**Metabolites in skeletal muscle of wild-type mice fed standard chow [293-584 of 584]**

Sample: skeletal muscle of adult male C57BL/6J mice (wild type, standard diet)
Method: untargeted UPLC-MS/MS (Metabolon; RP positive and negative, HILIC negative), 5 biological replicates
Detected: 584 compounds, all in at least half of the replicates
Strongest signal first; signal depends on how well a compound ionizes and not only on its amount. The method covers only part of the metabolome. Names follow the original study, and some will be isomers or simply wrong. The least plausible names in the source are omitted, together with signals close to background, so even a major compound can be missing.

{"Compound": "CAR 22:2", "Seen in": "5/5"}
{"Compound": "SM 38:1;O2", "Seen in": "5/5"}
{"Compound": "Sphingosine", "Seen in": "5/5"}
{"Compound": "DG 18:2_20:4", "Seen in": "5/5"}
{"Compound": "SM 42:3;O2", "Seen in": "5/5"}
{"Compound": "N-Acetylarginine", "Seen in": "5/5"}
{"Compound": "Spermidine", "Seen in": "5/5"}
{"Compound": "1-Methyladenosine", "Seen in": "5/5"}
{"Compound": "Orotic acid", "Seen in": "5/5"}
{"Compound": "CAR 22:5", "Seen in": "5/5"}
{"Compound": "gamma-Glu-Thr", "Seen in": "5/5"}
{"Compound": "Fructose", "Seen in": "5/5"}
{"Compound": "LPI 20:4", "Seen in": "5/5"}
{"Compound": "Pyridoxamine 5'-phosphate", "Seen in": "5/5"}
{"Compound": "2-Oxoglutaramic acid", "Seen in": "5/5"}
{"Compound": "Trigonelline", "Seen in": "5/5"}
{"Compound": "LPE P-16:0", "Seen in": "5/5"}
{"Compound": "Phenol sulfate", "Seen in": "5/5"}
{"Compound": "Capric acid", "Seen in": "5/5"}
{"Compound": "Imidazolelactic acid", "Seen in": "5/5"}
{"Compound": "DG 16:1_18:2", "Seen in": "5/5"}
{"Compound": "CAR 22:4", "Seen in": "5/5"}
{"Compound": "Methylguanidine", "Seen in": "5/5"}
{"Compound": "CAR 4:0;DC", "Seen in": "5/5"}
{"Compound": "MG 20:3", "Seen in": "5/5"}
{"Compound": "Homocitrulline", "Seen in": "5/5"}
{"Compound": "ADP-ribose", "Seen in": "5/5"}
{"Compound": "Guanidinoethyl sulfonate", "Seen in": "5/5"}
{"Compound": "Maleic acid", "Seen in": "5/5"}
{"Compound": "CAR 6:0;OH", "Seen in": "5/5"}
{"Compound": "Glutaric acid", "Seen in": "5/5"}
{"Compound": "DG 14:0_18:2", "Seen in": "5/5"}
{"Compound": "2-Hydroxyadipic acid", "Seen in": "5/5"}
{"Compound": "FAD", "Seen in": "5/5"}
{"Compound": "PE P-18:0/20:4", "Seen in": "5/5"}
{"Compound": "Orotidine", "Seen in": "5/5"}
{"Compound": "LPE 18:2", "Seen in": "5/5"}
{"Compound": "N-Acetylcarnosine", "Seen in": "5/5"}
{"Compound": "DG 18:0_20:4", "Seen in": "5/5"}
{"Compound": "Tiglylcarnitine", "Seen in": "5/5"}
{"Compound": "LPS 18:0", "Seen in": "5/5"}
{"Compound": "3-Hydroxyadipic acid", "Seen in": "5/5"}
{"Compound": "FA 22:1", "Seen in": "5/5"}
{"Compound": "Deoxyadenosine", "Seen in": "5/5"}
{"Compound": "Uracil", "Seen in": "5/5"}
{"Compound": "CAR 22:1", "Seen in": "5/5"}
{"Compound": "PE 18:2_20:4", "Seen in": "5/5"}
{"Compound": "DG 16:0_20:4", "Seen in": "5/5"}
{"Compound": "6-Phosphogluconic acid", "Seen in": "5/5"}
{"Compound": "3-Ureidopropionic acid", "Seen in": "5/5"}
{"Compound": "DG 16:0_18:3", "Seen in": "5/5"}
{"Compound": "N-Acetylneuraminic acid", "Seen in": "5/5"}
{"Compound": "4-Hydroxybutyric acid", "Seen in": "5/5"}
{"Compound": "SM 33:1;O2", "Seen in": "5/5"}
{"Compound": "CAR 22:3", "Seen in": "5/5"}
{"Compound": "FA 12:1", "Seen in": "5/5"}
{"Compound": "Caproic acid", "Seen in": "5/5"}
{"Compound": "p-Cresol sulfate", "Seen in": "5/5"}
{"Compound": "FA 24:6", "Seen in": "5/5"}
{"Compound": "LPE P-18:1", "Seen in": "5/5"}
{"Compound": "SM 18:1;O2/22:1 or SM 18:2;O2/22:0 or SM 16:1;O2/24:1", "Seen in": "5/5"}
{"Compound": "N-Palmitoyltaurine", "Seen in": "5/5"}
{"Compound": "PC P-16:0/16:1", "Seen in": "5/5"}
{"Compound": "CMP-N-acetylneuraminic acid", "Seen in": "5/5"}
{"Compound": "Cer 42:3;O2", "Seen in": "5/5"}
{"Compound": "LPE 20:4", "Seen in": "5/5"}
{"Compound": "Benzoic acid", "Seen in": "5/5"}
{"Compound": "Nicotinamide N-oxide", "Seen in": "5/5"}
{"Compound": "Glycerophosphoinositol", "Seen in": "5/5"}
{"Compound": "Ribitol", "Seen in": "5/5"}
{"Compound": "Methylsuccinic acid", "Seen in": "5/5"}
{"Compound": "SM 37:1;O2", "Seen in": "5/5"}
{"Compound": "SM 18:1;O2/24:0", "Seen in": "5/5"}
{"Compound": "Indoxyl sulfate", "Seen in": "5/5"}
{"Compound": "Acetylglycine", "Seen in": "5/5"}
{"Compound": "FA 22:3", "Seen in": "5/5"}
{"Compound": "Kynurenine", "Seen in": "5/5"}
{"Compound": "PE 18:2_18:2", "Seen in": "5/5"}
{"Compound": "3,4-Dihydroxybutyric acid", "Seen in": "5/5"}
{"Compound": "Pro-Gly", "Seen in": "5/5"}
{"Compound": "Serotonin", "Seen in": "5/5"}
{"Compound": "Glycerol 3-phosphate", "Seen in": "5/5"}
{"Compound": "Galactosylhydroxylysine", "Seen in": "5/5"}
{"Compound": "3-Methylhistidine", "Seen in": "5/5"}
{"Compound": "LPE P-18:0", "Seen in": "5/5"}
{"Compound": "Azelaic acid", "Seen in": "5/5"}
{"Compound": "PE P-16:0/18:2", "Seen in": "5/5"}
{"Compound": "LPG 18:1", "Seen in": "5/5"}
{"Compound": "Adenylosuccinic acid", "Seen in": "5/5"}
{"Compound": "CDP-choline", "Seen in": "5/5"}
{"Compound": "3-Hydroxydodecanoic acid", "Seen in": "5/5"}
{"Compound": "Pi-Methylimidazoleacetic acid", "Seen in": "5/5"}
{"Compound": "gamma-Glu-Gln", "Seen in": "5/5"}
{"Compound": "Pyridoxal 5'-phosphate", "Seen in": "5/5"}
{"Compound": "LPG 16:0", "Seen in": "5/5"}
{"Compound": "SM 18:1;O2/23:0", "Seen in": "5/5"}
{"Compound": "Indolelactic acid", "Seen in": "5/5"}
{"Compound": "NMN", "Seen in": "5/5"}
{"Compound": "1-Methyl-4-imidazoleacetic acid", "Seen in": "5/5"}
{"Compound": "DG 14:0_18:1 or DG 16:0_16:1", "Seen in": "5/5"}
{"Compound": "SM 18:1;O2/14:0 or SM 16:1;O2/16:0", "Seen in": "5/5"}
{"Compound": "CDP-ethanolamine", "Seen in": "5/5"}
{"Compound": "PI 16:0_20:4", "Seen in": "5/5"}
{"Compound": "Nicotinamide riboside", "Seen in": "5/5"}
{"Compound": "PE P-18:0/18:1", "Seen in": "5/5"}
{"Compound": "3-Methylglutaconic acid", "Seen in": "5/5"}
{"Compound": "DG 18:0_18:2", "Seen in": "5/5"}
{"Compound": "Arabitol or Xylitol", "Seen in": "5/5"}
{"Compound": "2-Oxoarginine", "Seen in": "5/5"}
{"Compound": "Val-Gly", "Seen in": "5/5"}
{"Compound": "PI 18:0_18:2", "Seen in": "5/5"}
{"Compound": "gamma-Glu-Val", "Seen in": "5/5"}
{"Compound": "N-Oleoyl taurine", "Seen in": "5/5"}
{"Compound": "4-Hydroxyphenylpyruvic acid", "Seen in": "5/5"}
{"Compound": "Gly-Val", "Seen in": "5/5"}
{"Compound": "2-Phosphoglyceric acid", "Seen in": "5/5"}
{"Compound": "Suberic acid", "Seen in": "5/5"}
{"Compound": "3-Hydroxydecanoic acid", "Seen in": "5/5"}
{"Compound": "Hydroxytrimethyllysine", "Seen in": "5/5"}
{"Compound": "DG 18:0_22:6", "Seen in": "5/5"}
{"Compound": "MG 15:0", "Seen in": "5/5"}
{"Compound": "Adenosine 3',5'-diphosphate", "Seen in": "5/5"}
{"Compound": "N1-Methyl-2-pyridone-5-carboxamide", "Seen in": "5/5"}
{"Compound": "3-Aminoisobutyric acid", "Seen in": "5/5"}
{"Compound": "N-Stearoyltaurine", "Seen in": "5/5"}
{"Compound": "LPC 18:3", "Seen in": "5/5"}
{"Compound": "MG 20:2", "Seen in": "5/5"}
{"Compound": "3-Hydroxyisovaleric acid", "Seen in": "4/5"}
{"Compound": "LPC P-16:0", "Seen in": "5/5"}
{"Compound": "Phenyllactic acid", "Seen in": "4/5"}
{"Compound": "LPG 18:2", "Seen in": "5/5"}
{"Compound": "N-Acetylglucosaminylasparagine", "Seen in": "5/5"}
{"Compound": "Sphingadienine", "Seen in": "5/5"}
{"Compound": "N-Linoleoyltaurine", "Seen in": "5/5"}
{"Compound": "Mannose", "Seen in": "5/5"}
{"Compound": "Sphinganine", "Seen in": "5/5"}
{"Compound": "N-Formylmethionine", "Seen in": "5/5"}
{"Compound": "2-Hydroxy-3-methylpentanoic acid", "Seen in": "5/5"}
{"Compound": "S-Methylcysteine", "Seen in": "5/5"}
{"Compound": "N-(ADP-ribosyl)-arginine", "Seen in": "5/5"}
{"Compound": "Thymidine", "Seen in": "5/5"}
{"Compound": "S-(1,2-Dicarboxyethyl)glutathione", "Seen in": "5/5"}
{"Compound": "Cys-Gly", "Seen in": "5/5"}
{"Compound": "Leu-Gly", "Seen in": "5/5"}
{"Compound": "Ophthalmic acid", "Seen in": "5/5"}
{"Compound": "FA 16:3", "Seen in": "5/5"}
{"Compound": "Imidazolepropionic acid", "Seen in": "5/5"}
{"Compound": "N-Acetylglutamine", "Seen in": "5/5"}
{"Compound": "Glucuronic acid", "Seen in": "5/5"}
{"Compound": "2-Aminoadipic acid", "Seen in": "5/5"}
{"Compound": "HexCer 18:1;O2/18:0", "Seen in": "5/5"}
{"Compound": "Cholest-4-en-3-one", "Seen in": "5/5"}
{"Compound": "Cystathionine", "Seen in": "5/5"}
{"Compound": "Pyridoxamine", "Seen in": "5/5"}
{"Compound": "SM 36:0;O2", "Seen in": "5/5"}
{"Compound": "gamma-Tocopherol or beta-Tocopherol", "Seen in": "5/5"}
{"Compound": "N-Acetylmethionine sulfoxide", "Seen in": "5/5"}
{"Compound": "Phosphocreatine", "Seen in": "4/5"}
{"Compound": "CAR 9:0", "Seen in": "5/5"}
{"Compound": "FA 10:1", "Seen in": "5/5"}
{"Compound": "LPI 18:1", "Seen in": "5/5"}
{"Compound": "FA 12:2", "Seen in": "5/5"}
{"Compound": "2-Hydroxyisocaproic acid", "Seen in": "5/5"}
{"Compound": "UDP-glucose", "Seen in": "5/5"}
{"Compound": "Phenylacetylglycine", "Seen in": "5/5"}
{"Compound": "S-Lactoylglutathione", "Seen in": "5/5"}
{"Compound": "Cer 38:1;O2", "Seen in": "5/5"}
{"Compound": "Linoleoyl ethanolamide", "Seen in": "5/5"}
{"Compound": "2,3-Dihydroxyisovaleric acid", "Seen in": "4/5"}
{"Compound": "SM 38:2;O2", "Seen in": "5/5"}
{"Compound": "SM 41:2;O2", "Seen in": "5/5"}
{"Compound": "PG 16:0_16:0", "Seen in": "5/5"}
{"Compound": "Sarcosine", "Seen in": "3/5"}
{"Compound": "7-Methylguanine", "Seen in": "5/5"}
{"Compound": "Cer 18:2;O2/22:0", "Seen in": "5/5"}
{"Compound": "N-Monomethylarginine", "Seen in": "5/5"}
{"Compound": "2-Methylcitric acid or Homocitric acid", "Seen in": "5/5"}
{"Compound": "SPH 17:1;O2", "Seen in": "5/5"}
{"Compound": "CAR 22:0", "Seen in": "5/5"}
{"Compound": "LPI 16:0", "Seen in": "5/5"}
{"Compound": "Pseudouridine", "Seen in": "5/5"}
{"Compound": "FA 22:2", "Seen in": "5/5"}
{"Compound": "1-Methylnicotinamide", "Seen in": "3/5"}
{"Compound": "Leu-Gln", "Seen in": "5/5"}
{"Compound": "AICAR", "Seen in": "5/5"}
{"Compound": "Carboxyethyl-GABA", "Seen in": "5/5"}
{"Compound": "2-Hydroxydecanoic acid", "Seen in": "5/5"}
{"Compound": "3-Amino-2-piperidone", "Seen in": "5/5"}
{"Compound": "Salicylic acid", "Seen in": "3/5"}
{"Compound": "Campesterol", "Seen in": "5/5"}
{"Compound": "UDP-galactose", "Seen in": "5/5"}
{"Compound": "1-Carboxyethylvaline", "Seen in": "5/5"}
{"Compound": "epsilon-(gamma-Glutamyl)lysine", "Seen in": "5/5"}
{"Compound": "Oleoylcholine", "Seen in": "5/5"}
{"Compound": "Taurocholic acid", "Seen in": "4/5"}
{"Compound": "LPG 18:0", "Seen in": "5/5"}
{"Compound": "SM 39:1;O2", "Seen in": "5/5"}
{"Compound": "UDP-glucuronic acid", "Seen in": "5/5"}
{"Compound": "5-Methylthioribose", "Seen in": "5/5"}
{"Compound": "Ile-Gly", "Seen in": "5/5"}
{"Compound": "Sebacic acid", "Seen in": "4/5"}
{"Compound": "N-Acetyl-1-methylhistidine", "Seen in": "5/5"}
{"Compound": "3-Hydroxyoctanoic acid", "Seen in": "5/5"}
{"Compound": "gamma-Glu-Leu", "Seen in": "5/5"}
{"Compound": "SM 18:1;O2/16:0;O", "Seen in": "4/5"}
{"Compound": "LPI 18:2", "Seen in": "5/5"}
{"Compound": "Thiamine monophosphate", "Seen in": "4/5"}
{"Compound": "Deoxyuridine", "Seen in": "5/5"}
{"Compound": "Retinol", "Seen in": "5/5"}
{"Compound": "Thiamine", "Seen in": "5/5"}
{"Compound": "Succinyladenosine", "Seen in": "5/5"}
{"Compound": "N-Acetylleucine", "Seen in": "5/5"}
{"Compound": "Guanine", "Seen in": "5/5"}
{"Compound": "PE 18:0_18:1", "Seen in": "5/5"}
{"Compound": "N6-Acetyllysine", "Seen in": "5/5"}
{"Compound": "Phenylpyruvic acid", "Seen in": "5/5"}
{"Compound": "Palmitoleoyl ethanolamide", "Seen in": "5/5"}
{"Compound": "Pantetheine", "Seen in": "4/5"}
{"Compound": "3-Methylcytidine", "Seen in": "5/5"}
{"Compound": "1-Carboxyethylleucine", "Seen in": "5/5"}
{"Compound": "Spermine", "Seen in": "5/5"}
{"Compound": "Cysteine-glutathione disulfide", "Seen in": "5/5"}
{"Compound": "CAR 24:1", "Seen in": "5/5"}
{"Compound": "1-Carboxyethylphenylalanine", "Seen in": "5/5"}
{"Compound": "Pyroglutamine", "Seen in": "5/5"}
{"Compound": "N-Acetylphenylalanine", "Seen in": "5/5"}
{"Compound": "N-Acetylhistidine", "Seen in": "5/5"}
{"Compound": "2-Aminooctanoic acid", "Seen in": "5/5"}
{"Compound": "gamma-Glu-Lys", "Seen in": "5/5"}
{"Compound": "Undecanedioic acid", "Seen in": "4/5"}
{"Compound": "4-Vinylphenol sulfate", "Seen in": "5/5"}
{"Compound": "N1-Acetylspermidine or N8-Acetylspermidine", "Seen in": "5/5"}
{"Compound": "Hippuric acid", "Seen in": "5/5"}
{"Compound": "4-Hydroxynonenal glutathione", "Seen in": "5/5"}
{"Compound": "Gly-Leu", "Seen in": "5/5"}
{"Compound": "Cer 32:1;O2", "Seen in": "5/5"}
{"Compound": "LPS 16:0", "Seen in": "5/5"}
{"Compound": "Pentonic acid", "Seen in": "3/5"}
{"Compound": "Biliverdin", "Seen in": "5/5"}
{"Compound": "N-Acetylglucosamine 6-phosphate", "Seen in": "4/5"}
{"Compound": "7-Hydroxycholesterol", "Seen in": "5/5"}
{"Compound": "C-Glycosyltryptophan", "Seen in": "5/5"}
{"Compound": "DG 30:1", "Seen in": "5/5"}
{"Compound": "5-Methylcytidine", "Seen in": "5/5"}
{"Compound": "Isovalerylglycine", "Seen in": "5/5"}
{"Compound": "Homoarginine", "Seen in": "4/5"}
{"Compound": "3-Hydroxyhexanoic acid", "Seen in": "5/5"}
{"Compound": "3-Hydroxy-2-oxindole", "Seen in": "4/5"}
{"Compound": "HexCer 18:1;O2/16:0", "Seen in": "5/5"}
{"Compound": "5-Hydroxyindoleacetic acid", "Seen in": "4/5"}
{"Compound": "delta-Tocopherol", "Seen in": "5/5"}
{"Compound": "Hexanoylglycine", "Seen in": "5/5"}
{"Compound": "5-Methyl-2'-deoxycytidine", "Seen in": "4/5"}
{"Compound": "N-Acetylasparagine", "Seen in": "4/5"}
{"Compound": "o-Tyrosine", "Seen in": "4/5"}
{"Compound": "1-Methylinosine", "Seen in": "5/5"}
{"Compound": "Cer 18:0;O2/16:0", "Seen in": "5/5"}
{"Compound": "PE 16:0_16:0", "Seen in": "5/5"}
{"Compound": "N-Palmitoleoyltaurine", "Seen in": "5/5"}
{"Compound": "Val-Gln", "Seen in": "3/5"}
{"Compound": "PRPP", "Seen in": "5/5"}
{"Compound": "N-Acetylputrescine", "Seen in": "5/5"}
{"Compound": "Octadecanedioic acid", "Seen in": "5/5"}
{"Compound": "DG 16:0_16:0", "Seen in": "5/5"}
{"Compound": "FMN", "Seen in": "5/5"}
{"Compound": "CAR 24:0", "Seen in": "5/5"}
{"Compound": "p-Cresol glucuronide", "Seen in": "4/5"}
{"Compound": "Argininosuccinic acid", "Seen in": "5/5"}
{"Compound": "cAMP", "Seen in": "5/5"}
{"Compound": "Quinic acid", "Seen in": "3/5"}
{"Compound": "Indole-3-carboxaldehyde", "Seen in": "5/5"}
{"Compound": "Phe-Ala", "Seen in": "5/5"}
{"Compound": "Dihydrouridine", "Seen in": "3/5"}
{"Compound": "N-Acetylglucosamine 1-phosphate", "Seen in": "5/5"}
{"Compound": "dAMP", "Seen in": "5/5"}
{"Compound": "SPB 16:1;O2", "Seen in": "3/5"}
{"Compound": "DG 32:1", "Seen in": "4/5"}
{"Compound": "UDP", "Seen in": "3/5"}
{"Compound": "CoA-glutathione", "Seen in": "3/5"}
{"Compound": "N-Acetyltyrosine", "Seen in": "5/5"}
{"Compound": "N-Acetylisoleucine", "Seen in": "3/5"}
{"Compound": "N2,N2-Dimethylguanosine", "Seen in": "5/5"}
{"Compound": "Coenzyme A", "Seen in": "3/5"}
{"Compound": "Deoxyinosine", "Seen in": "4/5"}
{"Compound": "Adenosine 2'-phosphate", "Seen in": "5/5"}
{"Compound": "Val-Leu", "Seen in": "3/5"}
{"Compound": "S-Methylglutathione", "Seen in": "3/5"}
{"Compound": "gamma-Glu-Glu", "Seen in": "3/5"}
{"Compound": "1-Carboxyethylisoleucine", "Seen in": "5/5"}
{"Compound": "1-Carboxyethyltyrosine", "Seen in": "3/5"}
{"Compound": "Deoxycholic acid", "Seen in": "3/5"}
{"Compound": "beta-Citrylglutamic acid", "Seen in": "3/5"}